## Negative-mode LC-MS metabolites in 24-hour urine of adults with primary adrenal insufficiency on hydrocortisone

These 24-hour urine collections come from adults with primary adrenal insufficiency (Addison's disease), whose adrenal glands make no cortisol, so they depend on hydrocortisone tablets, which are chemically identical to cortisol. In a crossover trial each person took the same daily dose as a once-daily dual-release tablet and as conventional tablets three times a day, and urine was collected on an in-house sampling day with standardized meals. The list pools both regimens and was measured by reversed-phase liquid chromatography-mass spectrometry in negative ion mode.

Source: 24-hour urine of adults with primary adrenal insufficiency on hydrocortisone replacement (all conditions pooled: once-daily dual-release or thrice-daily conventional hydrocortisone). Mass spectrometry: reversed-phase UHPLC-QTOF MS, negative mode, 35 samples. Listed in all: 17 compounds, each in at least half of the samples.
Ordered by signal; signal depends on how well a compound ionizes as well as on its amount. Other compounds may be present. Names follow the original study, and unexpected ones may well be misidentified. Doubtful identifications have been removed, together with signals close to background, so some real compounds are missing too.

Rank,Metabolite
1,Indoxyl sulfate
2,Hexose
3,Threonic acid
4,Gluconic acid
5,Azelaic acid
6,Pimelic acid or 3-Methyladipic acid
7,Pantothenic acid
8,3-Hydroxybutyric acid
9,2-Hydroxyphenylacetic acid
10,Methylglutaric acid
11,N-Acetylasparagine
12,Glucuronic acid
13,"2,4-Dihydroxybenzoic acid or 2,3-Dihydroxybenzoic acid"
14,Malic acid
15,Mevalonic acid
16,Gentisic acid
17,Glyceric acid

Indoxyl sulfate, a sulfated product of gut bacterial tryptophan breakdown that the kidney clears into urine, gives by far the strongest signal, followed by hexose and threonic acid. Most of the other entries are small organic and dicarboxylic acids typical of urine. Signal strength depends on how well each compound ionizes, so the order is not a ranking of concentrations. The 35 samples come from 18 individuals, most collected once under each regimen, so they are not independent replicates.